## Phosphatidylserine

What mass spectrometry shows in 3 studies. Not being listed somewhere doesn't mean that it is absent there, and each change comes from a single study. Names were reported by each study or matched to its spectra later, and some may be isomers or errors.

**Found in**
- liver (Mus musculus): 1 study
- heart (Mus musculus): 1 study
- cerebral cortex (Mus musculus): 1 study

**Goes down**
- hearts of mice; cardiomyocyte-specific Zeb1 knockout vs Zeb1 fl/fl littermates: 1.7x (n=6)